## Heptadecanoic acid

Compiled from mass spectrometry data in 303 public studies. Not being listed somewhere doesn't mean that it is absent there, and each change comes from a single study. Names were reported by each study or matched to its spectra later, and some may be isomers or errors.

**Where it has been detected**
blood plasma (Homo sapiens)	30 studies
blood serum (Mus musculus)	23 studies
blood serum (Homo sapiens)	21 studies
liver (Mus musculus)	18 studies
feces (Mus musculus)	17 studies
feces (Homo sapiens)	16 studies
blood serum (Rattus norvegicus)	9 studies
heart (Mus musculus)	8 studies
colon contents (Mus musculus)	4 studies
cecal contents (Mus musculus)	4 studies
cultured cells (Staphylococcus aureus)	4 studies
cecal contents (Gallus gallus)	3 studies
blood plasma (Mus musculus)	3 studies
blood plasma (Rattus norvegicus)	3 studies
blood serum (Sus scrofa)	3 studies
blood plasma (Canis lupus familiaris)	2 studies
liver (Eleutheronema tetradactylum)	2 studies
blood plasma (Equus caballus)	2 studies
blood serum (Gallus gallus)	2 studies
tear fluid (Homo sapiens)	2 studies
breast milk (Homo sapiens)	2 studies
tumor-associated macrophages (Mus musculus)	2 studies
gastrocnemius muscle (Mus musculus)	2 studies
cerebral cortex (Mus musculus)	2 studies
quadriceps muscle (Mus musculus)	2 studies
brain (Mus musculus)	2 studies
cecal content (Rattus norvegicus)	2 studies
kidney (Rattus norvegicus)	2 studies
feces (Sus scrofa)	2 studies
liver (Sus scrofa)	2 studies
cultured cells (Alexandrium sp.)	1 study
leaf (Amaranthus caudatus)	1 study
leaf (Amaranthus cruentus)	1 study
leaf (Amaranthus hypochondriacus)	1 study
cultured cells (Amphidinium sp.)	1 study
skin (Anas platyrhynchos)	1 study
liver (Aquarana catesbeiana)	1 study
coelomic fluid (Azumapecten farreri)	1 study
liver (Bos grunniens)	1 study
blood serum (Bos taurus)	1 study
jejunal contents (Bos taurus)	1 study
rumen fluid (Bos taurus)	1 study
mammary gland (Bos taurus)	1 study
blood plasma (Bos taurus)	1 study
blood serum (Canis lupus familiaris)	1 study
semen (Capra hircus)	1 study
skin (Capra hircus)	1 study
rumen fluid (Capra hircus)	1 study
antler tip mesenchyme (Cervus nippon)	1 study
cultured cells (Chaetoceros sp.)	1 study
cultured cells (Chlamydomonas reinhardtii)	1 study
sperm (Crassostrea gigas)	1 study
oocytes (Crassostrea gigas)	1 study
intestinal contents (Cyprinus carpio)	1 study
cultured cells (Ditylum sp.)	1 study
carcass (Drosophila melanogaster)	1 study
gut (Drosophila melanogaster)	1 study
head (Drosophila melanogaster)	1 study
cultured cells (Dunaliella sp.)	1 study
whole organism (Eisenia fetida)	1 study
brain (Eleutheronema tetradactylum)	1 study
intestine (Eleutheronema tetradactylum)	1 study
cultured cells (Emiliania huxleyi)	1 study
cultured cells (Escherichia coli)	1 study
feces (Felis catus)	1 study
blood plasma (Gallus gallus)	1 study
blood plasma (Gallus gallus with Mycoplasma synoviae)	1 study
seminal plasma (Gallus gallus)	1 study
cecum (Gallus gallus)	1 study
subcutaneous adipose tissue (Gallus gallus domesticus)	1 study
cervicovaginal fluid (Homo sapiens)	1 study
HEK293 cells (Homo sapiens)	1 study
saliva (Homo sapiens)	1 study
myometrium (Homo sapiens)	1 study
colorectal tumor (Homo sapiens)	1 study
aortic valve (Homo sapiens)	1 study
HEK293T cells (Homo sapiens)	1 study
HCT116 cells (Homo sapiens)	1 study
skeletal muscle (Homo sapiens)	1 study
heart left ventricle (Homo sapiens)	1 study
colostrum (Homo sapiens)	1 study
diabetic foot ulcer (Homo sapiens with Staphylococcus aureus)	1 study
colon (Homo sapiens)	1 study
NCI-H460 cells (Homo sapiens)	1 study
HEC-1-B cells (Homo sapiens)	1 study
left atrial appendage (Homo sapiens)	1 study
synovial fluid (Homo sapiens)	1 study
seminal plasma (Homo sapiens)	1 study
N/TERT-1 cells (Homo sapiens)	1 study
786-O xenograft tumor (Homo sapiens with Mus musculus)	1 study
pluripotent stem cells (Homo sapiens)	1 study
definitive endoderm (Homo sapiens)	1 study
PC-3M cells (Homo sapiens)	1 study
skin (Homo sapiens)	1 study
patient-derived xenograft tumor (Homo sapiens with Mus musculus)	1 study
breast tumor (Homo sapiens)	1 study
leukocytes (Homo sapiens)	1 study
uterine fluid (Homo sapiens)	1 study
semen (Homo sapiens)	1 study
MCF-7 cells (Homo sapiens)	1 study
MDA-MB-231 cells (Homo sapiens)	1 study
esophageal squamous cell carcinoma cells (Homo sapiens)	1 study
glioblastoma xenograft (Homo sapiens with Mus musculus)	1 study
Jurkat cells (Homo sapiens)	1 study
MOLT-16 cells (Homo sapiens)	1 study
PANC-1 cells (Homo sapiens)	1 study
SW1990 cells (Homo sapiens)	1 study
pancreas (Homo sapiens)	1 study
Panc 10.05 cells (Homo sapiens)	1 study
ISE6 cells (Ixodes scapularis)	1 study
ISE6 cells (Ixodes scapularis with Anaplasma phagocytophilum)	1 study
ISE6 cells (Ixodes scapularis with Borrelia burgdorferi)	1 study
ISE6 cells (Ixodes scapularis with Rickettsia buchneri)	1 study
leaf (Lolium perenne)	1 study
anterior insular cortex (Macaca fascicularis)	1 study
parietal cortex (Macaca fascicularis)	1 study
primary visual cortex (Macaca fascicularis)	1 study
colon (Macaca fascicularis)	1 study
feces (Manis javanica with Manis pentadactyla)	1 study
seed (Medicago truncatula)	1 study
epidermis (Mus musculus)	1 study
testis (Mus musculus)	1 study
oral squamous cell carcinoma (Mus musculus)	1 study
bone marrow-derived osteoclasts (Mus musculus)	1 study
Kupffer cells (Mus musculus)	1 study
hepatocellular carcinoma (Mus musculus)	1 study
intestinal contents (Mus musculus)	1 study
colon (Mus musculus)	1 study
4T1 tumor (Mus musculus)	1 study
skin (Mus musculus)	1 study
tear fluid (Mus musculus)	1 study
MSIE cells (Mus musculus)	1 study
C2C12 cells (Mus musculus)	1 study
intestine (Mus musculus)	1 study
liver tumor (Mus musculus)	1 study
gut contents (Mus musculus)	1 study
stomach (Mus musculus)	1 study
NIH-3T3 cells (Mus musculus)	1 study
epididymal white adipose tissue (Mus musculus)	1 study
skeletal muscle (Mus musculus)	1 study
visceral white adipose tissue (Mus musculus)	1 study
embryonic stem cells (Mus musculus)	1 study
placenta (Mus musculus)	1 study
fetal serum (Mus musculus)	1 study
brown adipose tissue (Mus musculus)	1 study
kidney (Mus musculus)	1 study
embryonic fibroblasts (Mus musculus)	1 study
uterus (Mus musculus)	1 study
striatum (Mus musculus)	1 study
articular cartilage (Mus musculus)	1 study
blood plasma (Oryctolagus cuniculus)	1 study
longissimus dorsi muscle (Ovis aries)	1 study
colonic contents (Ovis aries)	1 study
rumen contents (Ovis aries)	1 study
hepatopancreas (Penaeus vannamei)	1 study
cultured cells (Phaeodactylum tricornutum)	1 study
leaf (Pisum sativum)	1 study
phloem (Populus tremula)	1 study
cambium (Populus tremula)	1 study
expanding xylem (Populus tremula)	1 study
mature xylem (Populus tremula)	1 study
cultured cells (Prymnesium sp.)	1 study
liver (Rattus norvegicus)	1 study
colon (Rattus norvegicus)	1 study
feces (Rattus norvegicus)	1 study
trigeminal nucleus caudalis (Rattus norvegicus)	1 study
left ventricle (Rattus norvegicus)	1 study
cultured cells (Saccharomyces cerevisiae)	1 study
tuber (Solanum tuberosum)	1 study
embryo (Strongylocentrotus purpuratus)	1 study
blood plasma (Sus scrofa)	1 study
backfat (Sus scrofa)	1 study
heart (Sus scrofa)	1 study
cultured cells (Synechococcus sp.)	1 study
larva (Tenebrio molitor)	1 study
cultured cells (Thalassiosira sp.)	1 study
grain flour (Triticum aestivum)	1 study
agricultural soil (microbial community)	1 study
grassland soil (microbial community)	1 study
forest soil (microbial community)	1 study
rhizosphere soil (microbial community with Saposhnikovia divaricata)	1 study
rhizosphere soil (microbial community with Solanum lycopersicum)	1 study
rhizosphere soil (microbial community with Solanum lycopersicum with Ralstonia solanacearum)	1 study
rhizosphere soil (microbial community)	1 study
supragingival dental plaque (microbial community with Homo sapiens)	1 study
sediment porewater (microbial community)	1 study

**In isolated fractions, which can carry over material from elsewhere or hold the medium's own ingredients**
cultured cells, membranes (Akkermansia muciniphila)	1 study
cultured cells, membranes (Escherichia coli)	1 study
Huh7 cells, Golgi apparatus (Homo sapiens)	1 study
PANC-1 cells, culture medium (Homo sapiens)	1 study
blastocyst, culture medium (Homo sapiens)	1 study
proximal colon, mucus (Mus musculus)	1 study
mid colon, mucus (Mus musculus)	1 study
distal colon, mucus (Mus musculus)	1 study

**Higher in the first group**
culture medium conditioned by mouse 3T3-derived cancer-associated adipocytes after co-culture with EO771 breast cancer cells | Zeb1 off vs Zeb1 on | 1.6-fold (n=3)
EDTA blood plasma of adults | transplant recipients without GvHD (day 90) vs healthy sibling donors | 1.7-fold (n=31)
EDTA blood plasma of adults | transplant recipients at acute GvHD onset vs healthy sibling donors | 1.8-fold (n=12)
blood plasma of patients with non-severe COVID-19 | 30 days after discharge vs acute COVID-19 | 2-fold (n=40)
human blood plasma | COVID-19 convalescents with faded antibodies vs healthy | 1.7-fold (n=30)
colonic feces of Sprague-Dawley rats | podophyllotoxin vs control | 29-fold (n=7)
human PC-3M prostate cancer cells | KMT9α siRNA knockdown vs control siRNA (72 h) | 1.8-fold (n=6)
rhizosphere soil of tomato (Solanum lycopersicum) plants | Ralstonia solanacearum inoculated vs uninoculated, both at 25 °C | 1.5-fold (n=6)
rhizosphere soil of tomato (Solanum lycopersicum) plants | Ralstonia solanacearum inoculated vs uninoculated, both at 35 °C | 2.2-fold (n=6)

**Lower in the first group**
culture medium conditioned by mouse 3T3-derived cancer-associated adipocytes after co-culture with EO771 breast cancer cells | FATP1 inhibitor vs no inhibitor, both with Zeb1 off | 1.6-fold (n=3)
serum of Sprague-Dawley rats | high-fat diet vs normal chow diet | 1.7-fold (n=6)
blood serum of 7-week-old female C57BL/6 mice | Charles River (hyperparasitemia-susceptible) vs Jackson (resistant) vendor mice | 1.5-fold (n=6)
fatty acid fraction of free lipids from epidermis of newborn mice | Fatp4 knockout vs heterozygous control | 2-fold (n=4)
feces of female C57BL/6J mice | antibiotic treatment vs untreated | 2.7-fold (n=8)
heart tissue of mice | two-hit HFpEF (high-fat diet + L-NAME) vs control | 1.8-fold (n=3)
pancreatic tissue from patients with pancreatic ductal adenocarcinoma | PDAC tumor vs non-tumor pancreatic tissue | 2-fold (n=33)

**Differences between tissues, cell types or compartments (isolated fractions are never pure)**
tangential cryosections of the stem wood-forming zone of mature Populus tremula trees | expanding xylem vs cambium | 1.6-fold lower (n=5)